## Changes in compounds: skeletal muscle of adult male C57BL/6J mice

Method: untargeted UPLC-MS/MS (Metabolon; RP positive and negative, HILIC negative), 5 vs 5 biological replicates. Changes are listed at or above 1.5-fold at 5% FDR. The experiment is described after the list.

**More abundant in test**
DG 30:1: 28x, 5/5 agree; Lauric acid: 16x, 5/5 agree; Cer 32:1;O2: 10x, 5/5 agree; FA 12:1: 9x, 5/5 agree; PC 14:0_20:4: 7.1x, 5/5 agree; CAR 12:0: 5.9x, 5/5 agree; MG 14:0: 5.2x, 5/5 agree; SM 18:1;O2/14:0 or SM 16:1;O2/16:0: 4.9x, 5/5 agree; Dodecanedioic acid: 4.1x, 5/5 agree; PC 14:0_16:0: 3.5x, 5/5 agree; DG 14:0_18:2: 3.5x, 5/5 agree; Myristic acid: 3.2x, 5/5 agree; 3-Hydroxybutyric acid: 3.2x, 5/5 agree; CAR 10:0;OH: 2.9x, 5/5 agree; CAR 10:0: 2.8x, 5/5 agree; 3-Hydroxyoctanoic acid: 2.8x, 5/5 agree; 3-Hydroxyhexanoylcarnitine: 2.7x, 4/4 agree; DG 14:0_18:1 or DG 16:0_16:1: 2.7x, 5/5 agree; PE 18:0_20:4: 2.7x, 5/5 agree.
CAR 14:0: 2.7x, 5/5 agree; Capric acid: 2.7x, 5/5 agree; CAR 8:0: 2.6x, 5/5 agree; Acetylglycine: 2.6x, 5/5 agree; 2-Oxoglutaric acid: 2.6x, 5/5 agree; 3-Hydroxydodecanoic acid: 2.6x, 5/5 agree; CAR 6:0: 2.6x, 5/5 agree; SPB 16:1;O2: 2.5x, 5/5 agree; Cer 18:2;O2/22:0: 2.4x, 5/5 agree; CAR 12:1: 2.2x, 5/5 agree; 2-Hydroxydecanoic acid: 2.2x, 5/5 agree; 4-Hydroxybutyric acid: 2x, 5/5 agree; 3-Hydroxyhexanoic acid: 2x, 5/5 agree; PE 18:0_18:2: 2x, 5/5 agree; N-(ADP-ribosyl)-arginine: 2x, 5/5 agree; PE 18:2_20:4: 2x, 5/5 agree; CAR 16:0;OH: 2x, 5/5 agree; CAR 6:0;OH: 1.9x, 5/5 agree; Adenosine 3',5'-diphosphate: 1.8x, 5/5 agree.
PE 16:0_20:4: 1.8x, 5/5 agree; LPE 18:0: 1.8x, 5/5 agree; PC 18:0_20:4: 1.7x, 5/5 agree; 3-Hydroxydecanoic acid: 1.7x, 5/5 agree; S-Methylcysteine: 1.7x, 5/5 agree; Palmitoleoyl ethanolamide: 1.6x, 5/5 agree; CAR 4:0;DC: 1.6x, 5/5 agree; Hypotaurine: 1.6x, 5/5 agree; CAR 4:0;OH: 1.5x, 5/5 agree; Pantothenic acid: 1.5x, 5/5 agree; PC 18:0_18:2: 1.5x, 5/5 agree.

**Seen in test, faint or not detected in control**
3-Hydroxyisovaleric acid: 4/5 replicates; N-Myristoyltaurine: 5/5 replicates; DG 14:0_16:0: 5/5 replicates; 4-Ethylphenyl sulfate: 4/5 replicates; SM 18:0;O2/14:0: 5/5 replicates; LPS 18:1: 4/5 replicates.

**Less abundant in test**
DG 18:2_18:2: 7.2x, 5/5 agree; DG 18:2_18:3: 6.4x, 5/5 agree; Trimethylamine N-oxide: 5.5x, 5/5 agree; 4-Vinylphenol sulfate: 4.2x, 3/3 agree; DG 18:2_22:6: 3.6x, 5/5 agree; DG 18:1_18:2: 2.9x, 5/5 agree; DG 16:0_18:3: 2.6x, 5/5 agree; DG 18:2_20:4: 2.5x, 5/5 agree; FA 16:2: 2.5x, 5/5 agree; PC P-16:0/18:1: 2.1x, 5/5 agree; DG 16:0_18:2: 2.1x, 5/5 agree; Phenol sulfate: 2.1x, 5/5 agree; SM 37:1;O2: 2.1x, 5/5 agree; PC 16:1_18:3: 1.9x, 5/5 agree; DG 16:0_22:6: 1.9x, 5/5 agree; 1,5-Anhydroglucitol: 1.8x, 5/5 agree; LPE P-18:1: 1.8x, 5/5 agree; Azelaic acid: 1.8x, 5/5 agree; PC 18:1_22:6: 1.7x, 5/5 agree; Aspartic acid: 1.7x, 5/5 agree; FA 16:3: 1.6x, 5/5 agree; 13-HODE or 9-HODE: 1.6x, 5/5 agree; Glucose: 1.6x, 5/5 agree.

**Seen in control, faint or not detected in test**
PC 18:2_18:3: 5/5 replicates.

The two groups: high-fat diet vs standard diet, NQO1 transgenic. Male C57BL/6J mice carrying a CMV-driven rat NQO1 transgene were fed standard chow or a high-fat diet. Skeletal muscle was collected after a 24-hour fast and 3-hour refeed and analysed by untargeted LC-MS/MS. NQO1 is an Nrf2 target enzyme that reduces quinones with NAD(P)H and contributes to antioxidant defence.

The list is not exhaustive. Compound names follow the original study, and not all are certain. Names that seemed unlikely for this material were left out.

The high-fat diet raises lauric and myristic acid and lipids containing 14:0 chains. It also raises medium-chain acylcarnitines, 3-hydroxy fatty acids and 3-hydroxybutyrate, consistent with heavier fatty acid oxidation. Linoleate-rich diacylglycerols, trimethylamine N-oxide and 4-vinylphenol sulfate fall. Many of these compounds track the composition of the diets themselves.